## Small molecules in serum of healthy weaned piglets (Sus scrofa), HILIC negative-ion mode

Serum was taken from weaned piglets that were neither challenged with enterotoxigenic Escherichia coli K88 nor given the probiotic. They were the untreated controls in a feeding trial of an engineered Bacillus subtilis strain that secretes the antimicrobial peptide KR32. Blood was drawn by venipuncture at the end of the trial, and metabolites were extracted with cold organic solvent and profiled by untargeted HILIC LC-MS in negative-ion mode.

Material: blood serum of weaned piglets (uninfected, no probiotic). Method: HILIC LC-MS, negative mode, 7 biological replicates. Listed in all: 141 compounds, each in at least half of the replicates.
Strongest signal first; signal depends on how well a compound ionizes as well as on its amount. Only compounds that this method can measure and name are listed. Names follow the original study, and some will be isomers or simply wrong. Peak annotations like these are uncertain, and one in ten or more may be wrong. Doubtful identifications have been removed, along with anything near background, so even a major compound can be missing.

| Rank | Name |
| --- | --- |
| 1 | Lactic acid |
| 2 | Linoleic acid |
| 3 | Oleic acid |
| 4 | Palmitic acid |
| 5 | Indoxyl sulfate |
| 6 | Stearic acid |
| 7 | Sulfate |
| 8 | Glutamic acid |
| 9 | Hypoxanthine |
| 10 | Uracil |
| 11 | Arachidonic acid |
| 12 | p-Cresol sulfate |
| 13 | alpha-Linolenic acid |
| 14 | Palmitoleic acid |
| 15 | Allantoin |
| 16 | Glutamine |
| 17 | Alanine |
| 18 | Fructose |
| 19 | Taurine |
| 20 | Phenylacetylglycine |
| 21 | Phenylalanine |
| 22 | Citric acid |
| 23 | Myristic acid |
| 24 | 3-Hydroxyisobutyric acid |
| 25 | 2-Oxoglutaric acid |
| 26 | Glucose |
| 27 | Caprylic acid |
| 28 | Malic acid |
| 29 | Serine |
| 30 | Pyroglutamic acid |
| 31 | 2-Aminoadipic acid |
| 32 | FA 20:1 |
| 33 | Deoxyuridine |
| 34 | Citrulline |
| 35 | Arginine |
| 36 | Acetylglycine |
| 37 | Glyceric acid |
| 38 | Creatine |
| 39 | Aspartic acid |
| 40 | 3-Aminoisobutyric acid |
| 41 | Phosphate |
| 42 | Lysine |
| 43 | Pseudouridine |
| 44 | Lauric acid |
| 45 | Adrenic acid |
| 46 | Capric acid |
| 47 | Carnosine |
| 48 | Ornithine |
| 49 | Creatinine |
| 50 | Pentadecanoic acid |
| 51 | Heptanoic acid |
| 52 | Asparagine |
| 53 | Thymidine |
| 54 | Indolelactic acid |
| 55 | 3-Hydroxybutyric acid |
| 56 | 2-Hydroxyglutaric acid |
| 57 | Phenyllactic acid |
| 58 | N-Acetylornithine |
| 59 | Glycine |
| 60 | Myristoleic acid |
| 61 | Deoxycholic acid |
| 62 | N1-Methyl-2-pyridone-5-carboxamide |
| 63 | Xanthine |
| 64 | Indole-3-acetic acid |
| 65 | N-Acetylneuraminic acid |
| 66 | Tyrosine |
| 67 | Guanine |
| 68 | Oxalic acid |
| 69 | Heptadecanoic acid |
| 70 | Tryptophan |
| 71 | Hydrocinnamic acid |
| 72 | Glycolic acid |
| 73 | Uridine |
| 74 | 3-Hydroxy-3-methylglutaric acid |
| 75 | Fumaric acid |
| 76 | Pantothenic acid |
| 77 | Arachidic acid |
| 78 | Nervonic acid |
| 79 | Cholesterol sulfate |
| 80 | 3-Methoxy-4-hydroxyphenylglycol sulfate |
| 81 | 4-Hydroxyphenyllactic acid |
| 82 | Threonic acid |
| 83 | Taurochenodeoxycholic acid |
| 84 | Hexadecanedioic acid |
| 85 | N-Glycolylneuraminic acid |
| 86 | Isobutyrylglycine |
| 87 | Glucuronic acid |
| 88 | LPE 22:4 |
| 89 | Isovalerylglycine |
| 90 | 3-Methylhistidine |
| 91 | Gly-Leu |
| 92 | 1,5-Anhydroglucitol |
| 93 | Glycerophosphoethanolamine |
| 94 | Pipecolic acid |
| 95 | LPA 18:1 |
| 96 | Gluconic acid |
| 97 | Guanidoacetic acid |
| 98 | LPA 18:0 |
| 99 | Homocysteine |
| 100 | Imidazoleacetic acid |
| 101 | Glutamylglycine |
| 102 | Methionine sulfoxide |
| 103 | SDMA |
| 104 | Azelaic acid |
| 105 | LPA 16:0 |
| 106 | N2,N2-Dimethylguanosine |
| 107 | Lithocholic acid |
| 108 | Lignoceric acid |
| 109 | Deoxycytidine |
| 110 | N-Acetylglutamic acid |
| 111 | Homocitrulline |
| 112 | Urocanic acid |
| 113 | Behenic acid |
| 114 | Hexanoylglycine |
| 115 | N-Acetyltyrosine |
| 116 | Bilirubin |
| 117 | LPE 20:4 |
| 118 | N-Acetyltryptophan |
| 119 | Orotic acid |
| 120 | PE P-18:0/22:6 |
| 121 | Guanosine |
| 122 | N-Acetylmethionine |
| 123 | Gly-Pro |
| 124 | Genistein |
| 125 | PE 18:1_18:1 |
| 126 | S1P 18:1;O2 |
| 127 | LPE 22:5 |
| 128 | MG 16:0 |
| 129 | MG 18:1 |
| 130 | N-Acetylglutamine |
| 131 | 1-Methyladenosine |
| 132 | Cystine |
| 133 | PE P-18:0/20:4 |
| 134 | PI 18:0_18:2 |
| 135 | PI 18:0_18:1 |
| 136 | Glycolithocholic acid |
| 137 | PE P-18:0/18:2 |
| 138 | PE 16:0_22:6 |
| 139 | PE P-18:0/18:1 |
| 140 | PI 18:0_20:4 |
| 141 | PI 16:0_18:2 |

Lactic acid leads the list, followed by free long-chain fatty acids such as linoleic, oleic and palmitic acid, which ionize well in negative mode. Several gut-microbial co-metabolites rank high, including indoxyl sulfate, p-cresol sulfate and phenylacetylglycine. Soy isoflavones such as genistein probably come from the feed.